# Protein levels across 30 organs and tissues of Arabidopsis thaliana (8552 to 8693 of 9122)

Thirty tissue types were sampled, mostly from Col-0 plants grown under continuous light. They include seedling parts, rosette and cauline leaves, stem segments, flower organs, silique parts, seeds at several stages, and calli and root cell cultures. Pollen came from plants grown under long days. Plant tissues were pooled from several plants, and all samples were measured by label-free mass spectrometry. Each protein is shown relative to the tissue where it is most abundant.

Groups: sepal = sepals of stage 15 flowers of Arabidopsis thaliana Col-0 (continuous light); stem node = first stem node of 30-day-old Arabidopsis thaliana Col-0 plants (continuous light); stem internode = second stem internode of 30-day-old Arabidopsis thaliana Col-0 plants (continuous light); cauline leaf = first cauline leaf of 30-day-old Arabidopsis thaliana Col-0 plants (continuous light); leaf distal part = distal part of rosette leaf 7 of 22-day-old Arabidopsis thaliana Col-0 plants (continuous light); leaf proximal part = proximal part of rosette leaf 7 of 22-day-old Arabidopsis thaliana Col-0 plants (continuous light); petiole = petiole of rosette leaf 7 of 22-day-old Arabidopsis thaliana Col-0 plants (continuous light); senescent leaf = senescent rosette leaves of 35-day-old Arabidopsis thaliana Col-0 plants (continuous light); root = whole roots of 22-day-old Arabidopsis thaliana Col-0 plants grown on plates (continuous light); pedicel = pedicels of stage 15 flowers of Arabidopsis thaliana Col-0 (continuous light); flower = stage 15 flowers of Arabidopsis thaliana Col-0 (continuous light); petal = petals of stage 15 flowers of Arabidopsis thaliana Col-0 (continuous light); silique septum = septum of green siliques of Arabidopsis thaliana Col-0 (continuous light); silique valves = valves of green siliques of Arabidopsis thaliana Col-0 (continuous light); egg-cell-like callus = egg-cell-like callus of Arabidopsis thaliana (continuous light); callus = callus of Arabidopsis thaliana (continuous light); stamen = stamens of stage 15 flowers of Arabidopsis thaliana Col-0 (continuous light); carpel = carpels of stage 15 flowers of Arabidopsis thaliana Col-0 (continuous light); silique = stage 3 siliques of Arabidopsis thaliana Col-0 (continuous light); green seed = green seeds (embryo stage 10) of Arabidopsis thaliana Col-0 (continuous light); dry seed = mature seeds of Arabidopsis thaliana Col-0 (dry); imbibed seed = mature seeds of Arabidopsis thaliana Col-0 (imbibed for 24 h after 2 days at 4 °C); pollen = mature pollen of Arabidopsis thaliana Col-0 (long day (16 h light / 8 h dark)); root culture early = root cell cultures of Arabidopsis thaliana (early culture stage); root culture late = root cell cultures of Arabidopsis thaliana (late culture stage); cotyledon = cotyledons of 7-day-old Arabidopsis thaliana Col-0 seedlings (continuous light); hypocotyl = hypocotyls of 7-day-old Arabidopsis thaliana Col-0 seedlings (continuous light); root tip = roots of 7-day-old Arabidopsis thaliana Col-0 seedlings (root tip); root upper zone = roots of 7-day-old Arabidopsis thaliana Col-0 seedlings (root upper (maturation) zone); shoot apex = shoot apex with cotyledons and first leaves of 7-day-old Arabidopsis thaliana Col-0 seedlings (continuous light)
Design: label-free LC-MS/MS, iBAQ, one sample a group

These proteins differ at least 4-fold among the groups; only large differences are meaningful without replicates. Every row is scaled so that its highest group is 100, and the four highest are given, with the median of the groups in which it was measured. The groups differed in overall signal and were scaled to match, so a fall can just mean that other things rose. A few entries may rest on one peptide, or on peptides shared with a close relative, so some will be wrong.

UDENN domain-containing protein (At2g20320): pollen (100), stamen (12), petal (4), root tip (4), median of 29 (1); Tapetal oleosin GRP-16 (GRP16): pollen (100), stamen (16), flower (3), petal (3), median of 8 (1); BSD domain-containing protein (At2g10950): imbibed seed (100), dry seed (84), root culture late (62), root culture early (60), median of 30 (25); dCTP pyrophosphatase 1 (At3g25400): silique (100), pedicel (96), green seed (80), carpel (78), median of 29 (18); Structural maintenance of chromosomes protein 4 (SMC4): root culture early (100), egg-cell-like callus (75), carpel (39), silique (37), median of 30 (10); DCC family protein At1g52590, chloroplastic (At1g52590): cotyledon (100), leaf distal part (85), leaf proximal part (59), dry seed (50), median of 24 (6); Polyamine oxidase 3 (PAO3): silique valves (100), silique septum (95), pollen (75), stamen (44), median of 30 (26); Expressed protein (At2g30710): pollen (100), dry seed (42), stem internode (38), root culture late (35), median of 30 (24); Ypt/Rab-GAP domain of gyp1p superfamily protein (At2g43490): pollen (100), stamen (14), flower (3), hypocotyl (2), median of 23 (<1); Syntaxin-21 (SYP21): imbibed seed (100), dry seed (99), senescent leaf (70), sepal (50), median of 30 (18); Carbohydrate esterase, putative (DUF303) (At3g53010): silique septum (100), stem node (22), silique valves (15), stem internode (12), median of 24 (5); AT3g05760/F10A16_5 (At3g05760): root culture early (100), carpel (92), silique (84), root culture late (71), median of 30 (33); Filament-like plant protein 7 (FPP7): stem node (100), stem internode (61), hypocotyl (26), green seed (20), median of 30 (4); AT5G51150: pollen (100), root culture early (25), stamen (18), petal (15), median of 30 (9); Galactoside 2-alpha-L-fucosyltransferase (FUT1): root culture early (100), root culture late (73), carpel (43), silique (42), median of 30 (15); Prefoldin chaperone subunit family protein (At1g03760): egg-cell-like callus (100), callus (83), imbibed seed (81), dry seed (70), median of 30 (27); Cell wall hydroxyproline-rich glycoprotein (At4g29240): green seed (100), dry seed (90), silique septum (86), silique (84), median of 30 (18); S-protein homolog (At2g06090): carpel (100), silique (92), flower (51), green seed (15), median of 11 (4); Ferredoxin-like protein (At1g02180): imbibed seed (100), dry seed (92), green seed (70), callus (65), median of 30 (22); AT4G32780: root tip (100), root (16), silique septum (5), root culture late (3), median of 11 (1); Flavin-containing monooxygenase FMO GS-OX-like 4 (At1g62600): leaf proximal part (100), silique valves (86), cotyledon (56), senescent leaf (55), median of 30 (32); Bifunctional fucokinase/GDP-fucose pyrophosphorylase (FKGP): leaf proximal part (100), pollen (75), hypocotyl (59), stamen (47), median of 30 (18); Probable receptor-like protein kinase At1g49730 (At1g49730): green seed (100), leaf proximal part (48), imbibed seed (38), carpel (30), median of 30 (6); Mitogen-activated protein kinase kinase 6 (MKK6): root culture early (100), hypocotyl (27), root upper zone (24), root tip (23), median of 21 (8).
Syntaxin-81 (SYP81): pollen (100), root culture late (48), dry seed (48), imbibed seed (47), median of 30 (18); AT5G13240: leaf distal part (100), root culture late (46), senescent leaf (35), leaf proximal part (35), median of 29 (10); O-fucosyltransferase 19 (OFUT19): pollen (100), stamen (15), petiole (7), leaf proximal part (5), median of 27 (1); AT1G27540: pollen (100), egg-cell-like callus (66), petal (63), callus (60), median of 30 (42); Geranylgeranyl pyrophosphate synthase 9, chloroplastic (GGPPS9): cotyledon (100), leaf distal part (95), shoot apex (76), leaf proximal part (68), median of 26 (12); Nuclear pore complex protein NUP107 (NUP107): egg-cell-like callus (100), callus (85), root culture late (68), root culture early (59), median of 30 (27); Mitogen-activated protein kinase kinase 4 (MKK4): egg-cell-like callus (100), root culture late (91), root culture early (89), callus (60), median of 30 (27); AT3G07120: pollen (100), stamen (26), flower (4), petal (3), median of 9 (<1); Coiled-coil protein (At2g45520): root culture early (100), root culture late (27), silique (23), root tip (17), median of 27 (4); NADH-ubiquinone oxidoreductase chain 2 (ND2): root tip (100), callus (87), pedicel (85), egg-cell-like callus (69), median of 17 (7); RRM domain-containing protein (At1g17640): imbibed seed (100), dry seed (97), egg-cell-like callus (27), green seed (22), median of 30 (8); Uncharacterized protein At4g12640 (At4g12640): imbibed seed (100), callus (66), carpel (14), root culture late (14), median of 30 (8); Tetratricopeptide repeat (TPR)-like superfamily protein (At5g37590): pollen (100), root culture early (70), dry seed (40), root culture late (40), median of 30 (20); (thale cress) hypothetical protein (At3g05850): pollen (100), root culture late (38), callus (37), stem node (31), median of 30 (16); Serine/threonine-protein kinase SRK2C (SRK2C): cauline leaf (100), silique valves (97), leaf proximal part (61), silique septum (53), median of 25 (19); Probable DNA primase large subunit (At1g67320): egg-cell-like callus (100), root culture early (84), callus (73), carpel (67), median of 30 (12); Actin-depolymerizing factor 1 (ADF1): leaf distal part (100), leaf proximal part (66), petiole (60), stem internode (27), median of 27 (9); DNA-directed RNA polymerases IV and V subunit 4 (NRPD4): green seed (100), carpel (71), flower (64), egg-cell-like callus (62), median of 30 (12); Bifunctional dihydrofolate reductase-thymidylate synthase 2 (THY-2): pollen (100), root culture early (93), egg-cell-like callus (62), root culture late (62), median of 30 (23); AT3g50560/T20E23_160 (At3g50560): pedicel (100), stem internode (84), petiole (80), cotyledon (59), median of 24 (16); GDSL esterase/lipase At5g63170 (At5g63170): dry seed (100), root (19), carpel (11), silique septum (7), median of 9 (6); Factor of DNA methylation 5 (FDM5): egg-cell-like callus (100), senescent leaf (50), root culture early (41), carpel (38), median of 30 (6); Protein PELOTA 1 (PEL1): sepal (100), pollen (99), root culture early (88), dry seed (70), median of 30 (42); AT5G50340: egg-cell-like callus (100), carpel (36), pollen (27), root culture late (26), median of 30 (20).
Cystinosin homolog (At5g40670): senescent leaf (100), sepal (46), cauline leaf (36), cotyledon (33), median of 30 (12); Probable serine/threonine-protein kinase WNK11 (WNK11): egg-cell-like callus (100), senescent leaf (57), root culture early (56), root culture late (44), median of 23 (3); Probable sodium/metabolite cotransporter BASS6, chloroplastic (BASS6): senescent leaf (100), stamen (43), silique septum (36), root culture late (33), median of 27 (18); Haloacid dehalogenase-like hydrolase (HAD) superfamily protein (At2g14110): pollen (100), root culture early (46), stamen (33), root culture late (28), median of 30 (11); Guanine nucleotide-binding protein subunit gamma 1 (GG1): egg-cell-like callus (100), silique valves (45), sepal (36), silique septum (35), median of 27 (15); Thioredoxin Y1, chloroplastic (At1g76760): root culture late (100), callus (86), dry seed (81), egg-cell-like callus (70), median of 29 (16); Remorin family protein (At1g30320): sepal (100), petal (16), silique (16), cotyledon (5), median of 27 (2); Autophagy-related protein 8d (ATG8D): green seed (100), pollen (81), imbibed seed (53), root culture late (45), median of 30 (15); Hyccin (At5g64090): stem node (100), stem internode (90), pedicel (75), petal (68), median of 29 (42); SEC-C motif protein (At3g04950): pollen (100), egg-cell-like callus (41), root tip (28), dry seed (25), median of 30 (12); Zinc finger CCCH domain-containing protein 67 (At5g63260): pollen (100), imbibed seed (50), stamen (37), root upper zone (28), median of 30 (7); UDP-glycosyltransferase 73B5 (UGT73B5): root culture early (100), root tip (41), callus (36), root upper zone (29), median of 28 (3); Transmembrane protein (At2g39500): pollen (100), root culture early (68), senescent leaf (30), root (23), median of 30 (12); Cytochrome P450 (At1g65670): green seed (100), pedicel (68), stamen (56), root culture late (49), median of 24 (3); Myosin-1 (VIII-1): petal (100), leaf proximal part (88), stem internode (70), pedicel (66), median of 30 (37); CMP-sialic acid transporter 2 (At2g43240): pollen (100), root culture early (41), root tip (31), root (29), median of 29 (13); COP9 signalosome complex subunit 5b (CSN5B): root culture early (100), root culture late (73), callus (31), root tip (26), median of 29 (8); At2g44380 (At2g44380): root upper zone (100), root tip (69), root (50), hypocotyl (3), median of 13 (1); Pentatricopeptide repeat-containing protein At3g61520, mitochondrial (At3g61520): egg-cell-like callus (100), root culture early (94), root tip (66), callus (51), median of 29 (14); AT1G53400 protein (At1g53400): silique valves (100), petal (76), sepal (69), cauline leaf (57), median of 30 (38); RING-type E3 ubiquitin transferase (At5g26150): pollen (100), stamen (19), flower (5), petiole (5), median of 27 (2); AT-hook motif nuclear-localized protein 24 (AHL24): root tip (100), root upper zone (82), root (55), cotyledon (6), median of 13 (3); Probable protein phosphatase 2C 22 (At2g25620): pollen (100), root culture early (45), root upper zone (41), root (35), median of 30 (18); GDSL esterase/lipase 7 (GLIP7): stamen (100), carpel (76), flower (56), silique (39), median of 19 (2).
Derlin-2.2 (DER2.2): pollen (100), imbibed seed (78), cauline leaf (72), silique valves (70), median of 30 (35); Methyltransferase type 11 domain-containing protein (At1g24480): pollen (100), egg-cell-like callus (12), stamen (4), sepal (2), median of 11 (<1); Probable copper-transporting ATPase HMA5 (HMA5): root culture early (100), root culture late (54), root tip (34), shoot apex (22), median of 30 (5); Serine/threonine-protein kinase SRK2D (SRK2D): stem node (100), root (82), root upper zone (81), petal (81), median of 30 (51); Tetratricopeptide repeat (TPR)-like superfamily protein (At5g02130): dry seed (100), imbibed seed (54), egg-cell-like callus (45), root culture late (43), median of 30 (12); DNA mismatch repair protein MSH2 (MSH2): root culture early (100), egg-cell-like callus (89), callus (36), carpel (32), median of 30 (2); G patch domain-containing protein TGH (TGH): callus (100), cotyledon (60), leaf distal part (59), leaf proximal part (55), median of 30 (25); Serine carboxypeptidase-like 9 (SCPL9): senescent leaf (100), silique valves (79), petiole (67), shoot apex (27), median of 27 (2); 2-phytyl-1,4-beta-naphthoquinone methyltransferase, chloroplastic (MENG): cotyledon (100), cauline leaf (70), silique valves (52), leaf distal part (52), median of 28 (16); Brefeldin A-inhibited guanine nucleotide-exchange protein 1 (BIG1): pollen (100), stem internode (37), stamen (36), petiole (35), median of 30 (27); Beta-glucosidase 33 (BGLU33): stem node (100), petiole (64), stem internode (64), cauline leaf (47), median of 30 (4); Glycerophosphodiester phosphodiesterase GDPD6 (GDPD6): green seed (100), pollen (100), imbibed seed (69), dry seed (37), median of 25 (2); UDP-glycosyltransferase 76C1 (UGT76C1): imbibed seed (100), dry seed (89), leaf proximal part (73), hypocotyl (65), median of 30 (13); Eukaryotic translation initiation factor-like protein (At1g11480): egg-cell-like callus (100), root culture early (96), pollen (96), root tip (76), median of 30 (41); (thale cress) hypothetical protein (At4g08690): root tip (100), root (78), root upper zone (48), egg-cell-like callus (44), median of 28 (19); Pentatricopeptide repeat-containing protein At2g18520, mitochondrial (At2g18520): egg-cell-like callus (100), callus (28), root tip (21), carpel (17), median of 22 (4); AT5G40720: pollen (100), stamen (14), sepal (6), flower (4), median of 22 (<1); TPR5 (At1g56440): root culture late (100), senescent leaf (71), root culture early (66), egg-cell-like callus (49), median of 30 (24); Proteasome assembly chaperone (At1g48170): leaf proximal part (100), root culture early (100), stamen (86), hypocotyl (78), median of 30 (37); VAN3-binding protein (VAB): leaf proximal part (100), imbibed seed (11), dry seed (9), carpel (5), median of 24 (<1); NADH dehydrogenase [ubiquinone] iron-sulfur protein 8-B, mitochondrial (At1g16700): pollen (100), root culture late (89), sepal (71), root tip (69), median of 30 (31); Beta-amylase 6 (BAM6): cauline leaf (100), silique valves (82), sepal (77), senescent leaf (63), median of 28 (2); Pre-mRNA-splicing factor ATP-dependent RNA helicase DEAH7 (CUV): root culture early (100), root culture late (76), dry seed (74), egg-cell-like callus (62), median of 30 (34); Putative defensin-like protein 101 (At5g28288): pollen (100), stamen (46), flower (3), petal (2), median of 5 (3).
Lysine-specific demethylase JMJ25 (JMJ25): root culture early (100), egg-cell-like callus (90), root culture late (81), callus (43), median of 30 (9); AT-rich interactive domain-containing protein 4 (ARID4): dry seed (100), egg-cell-like callus (71), callus (68), petal (60), median of 30 (35); ATG8-interacting protein 2 (ATI2): senescent leaf (100), stem node (48), root upper zone (42), root tip (38), median of 30 (17); Pectinesterase 31 (PME31): silique valves (100), egg-cell-like callus (87), callus (77), root culture late (60), median of 30 (39); DEAD-box ATP-dependent RNA helicase 42 (RH42): callus (100), egg-cell-like callus (100), root upper zone (90), root culture early (84), median of 30 (40); RNA binding (RRM/RBD/RNP motifs) family protein (At3g12640): egg-cell-like callus (100), root culture early (60), root upper zone (56), callus (55), median of 30 (22); NAD(P)-binding Rossmann-fold superfamily protein (At5g53090): pollen (100), root tip (41), root culture early (23), root upper zone (22), median of 22 (3); DNA-directed RNA polymerases I and III subunit RPAC1 (At1g60620): root culture early (100), imbibed seed (99), dry seed (88), egg-cell-like callus (83), median of 30 (35); Mediator of RNA polymerase II transcription subunit 4 (MED4): cotyledon (100), cauline leaf (96), sepal (80), leaf distal part (75), median of 30 (44); 1-aminocyclopropane-1-carboxylate oxidase homolog 9 (At5g43440): senescent leaf (100), silique septum (64), cotyledon (47), sepal (44), median of 25 (13); Regulatory protein NPR5 (NPR5): sepal (100), hypocotyl (95), petal (80), stamen (50), median of 28 (4); Histone deacetylase 9 (HDA9): pedicel (100), petal (88), root culture early (58), stamen (55), median of 30 (13); O-fucosyltransferase 16 (OFUT16): pollen (100), green seed (39), stamen (32), stem internode (22), median of 30 (13); Protein-tyrosine-phosphatase MKP1 (MKP1): root culture late (100), root culture early (80), egg-cell-like callus (59), callus (44), median of 30 (23); NmrA-like domain-containing protein (At1g19540): imbibed seed (100), egg-cell-like callus (66), dry seed (38), stem node (12), median of 16 (4); S-adenosyl-L-methionine-dependent methyltransferases superfamily protein (At2g31740): root culture early (100), root upper zone (77), root tip (74), carpel (64), median of 30 (28); Peroxidase 29 (PER29): sepal (100), carpel (81), flower (52), silique valves (41), median of 24 (11); GDSL esterase/lipase At5g45910 (At5g45910): carpel (100), imbibed seed (44), flower (44), silique (38), median of 18 (1); Endoglucanase 5 (At1g48930): root (100), root tip (99), imbibed seed (86), root upper zone (82), median of 27 (2); UTP:RNA uridylyltransferase 1 (URT1): egg-cell-like callus (100), root culture early (61), silique (59), dry seed (55), median of 30 (39); NAD(P)-binding Rossmann-fold superfamily protein (At4g11410): leaf proximal part (100), senescent leaf (98), leaf distal part (86), silique septum (86), median of 30 (44); Phosphoinositide phosphatase SAC8 (SAC8): pollen (100), senescent leaf (73), root (73), leaf proximal part (69), median of 30 (48); UPF0235 protein At5g63440 (At5g63440): silique (100), root culture early (94), callus (93), carpel (87), median of 30 (45); Peroxidase 60 (PER60): root tip (100), root upper zone (53), root (51), hypocotyl (17), median of 18 (2).
P-loop containing nucleoside triphosphate hydrolases superfamily protein (At1g50140): pollen (100), root tip (49), egg-cell-like callus (33), root upper zone (29), median of 30 (13); (thale cress) hypothetical protein (At3g17300): root culture early (100), pedicel (97), callus (83), flower (83), median of 29 (27); Peroxidase 70 (PER70): egg-cell-like callus (100), hypocotyl (74), dry seed (64), shoot apex (56), median of 26 (6); (thale cress) hypothetical protein (At5g19590): root upper zone (100), dry seed (98), root culture late (75), root tip (53), median of 29 (21); Vacuolar cation/proton exchanger 3 (CAX3): stem node (100), silique valves (59), silique septum (47), pollen (27), median of 17 (3); WRKY transcription factor 1 (WRKY1): green seed (100), silique septum (91), senescent leaf (79), callus (79), median of 30 (40); (thale cress) hypothetical protein (At1g14340): silique valves (100), silique septum (85), stem internode (69), stem node (52), median of 30 (15); Uncharacterized protein (At4g34380): pollen (100), stamen (48), flower (5), leaf distal part (3), median of 14 (<1); Carbon catabolite repressor protein 4 homolog 3 (CCR4-3): cauline leaf (100), senescent leaf (70), silique valves (54), leaf distal part (53), median of 30 (4); Uncharacterized protein At3g01630 (At3g01630): sepal (100), pedicel (49), silique valves (47), hypocotyl (44), median of 24 (5); Probable aspartic protease At2g35615 (At2g35615): carpel (100), flower (45), silique (37), silique septum (8), median of 18 (<1); Uncharacterized protein (At4g10620): green seed (100), root culture early (84), egg-cell-like callus (82), root tip (25), median of 29 (4); ADP-ribosylation factor-like protein 8c (ARL8C): sepal (100), silique valves (95), cauline leaf (91), senescent leaf (73), median of 30 (27); non-specific serine/threonine protein kinase (At1g10380): root tip (100), petal (61), leaf proximal part (60), stamen (42), median of 24 (25); Putative clathrin assembly protein At5g35200 (At5g35200): stem internode (100), stem node (80), root tip (76), pollen (73), median of 30 (29); AT5G37480: root culture early (100), root upper zone (92), root tip (86), root culture late (80), median of 28 (18); AP-3 complex subunit mu (AP3M): leaf proximal part (100), pollen (94), leaf distal part (91), cauline leaf (88), median of 30 (39); At1g19690 (At1g19690): cauline leaf (100), leaf distal part (51), silique valves (49), senescent leaf (49), median of 30 (18); Alpha/beta-Hydrolases superfamily protein (At5g67050): dry seed (100), shoot apex (73), silique (38), root upper zone (35), median of 29 (10); N-acetyl-D-glucosamine kinase (At1g30540): sepal (100), pollen (77), leaf proximal part (53), pedicel (53), median of 30 (28); Protein RER1C (RER1C): imbibed seed (100), silique septum (26), egg-cell-like callus (19), sepal (18), median of 28 (7); ADP-ribosylation factor-like protein 2 (ARL2): egg-cell-like callus (100), leaf proximal part (86), stem internode (74), root culture early (74), median of 29 (46).